== Metabolites in extracellular vesicles from human gut microbiota grown in an ex vivo colon model (positive ion mode) ==

Stool microbiota from healthy donors was immobilized in gel beads and grown for 15 days in a stirred bioreactor with MacFarlane medium, a continuous model of the human large intestine. Vesicles were then isolated from filtered culture supernatant by ultracentrifugation and profiled by untargeted nano-liquid chromatography–tandem mass spectrometry in positive ion mode. Communities grown this way resemble the human gut microbiota but are less diverse than stool, with fewer Ruminococcaceae and Lachnospiraceae and more Enterobacteriaceae and Veillonellaceae.

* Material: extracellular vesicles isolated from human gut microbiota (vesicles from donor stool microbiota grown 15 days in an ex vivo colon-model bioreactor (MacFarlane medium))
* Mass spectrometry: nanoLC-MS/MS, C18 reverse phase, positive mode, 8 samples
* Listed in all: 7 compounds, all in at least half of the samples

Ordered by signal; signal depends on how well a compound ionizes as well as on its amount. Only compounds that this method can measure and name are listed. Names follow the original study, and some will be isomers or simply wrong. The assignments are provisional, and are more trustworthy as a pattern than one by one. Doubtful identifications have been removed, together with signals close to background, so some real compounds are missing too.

* Sphinganine
* MG 18:0
* MG 16:0
* MG 18:1
* Riboflavin
* Cholest-4-en-3-one
* Adenosine

Sphinganine and monoacylglycerols (18:0, 16:0, 18:1) dominate the signal. Cholest-4-en-3-one is an oxidation product of cholesterol, and riboflavin may derive from the culture medium as well as from microbial synthesis.